**Cyclo(Ala-Pro)**

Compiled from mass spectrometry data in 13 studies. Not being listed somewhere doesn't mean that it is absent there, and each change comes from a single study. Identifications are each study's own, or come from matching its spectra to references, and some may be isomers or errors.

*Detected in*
* rumen fluid (Bos taurus) — 1 study
* cecal contents (Gallus gallus) — 1 study
* urine (Homo sapiens) — 1 study
* blood plasma (Homo sapiens) — 1 study
* intestinal contents (Micropterus salmoides) — 1 study
* feces (Mus musculus) — 1 study
* cecal contents (Rattus norvegicus) — 1 study
* cultured cells (Streptomyces virginiae) — 1 study

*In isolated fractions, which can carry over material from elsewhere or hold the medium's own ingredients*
* flower, culture medium (Dendrobium officinale) — 1 study
* cultured cells, culture medium (Enterococcus faecium) — 1 study
* cultured cells, culture medium (Lacticaseibacillus rhamnosus) — 1 study
* cultured cells, culture medium (Rhizopus microsporus) — 1 study
* synthetic bacterial community culture, culture medium (microbial community) — 1 study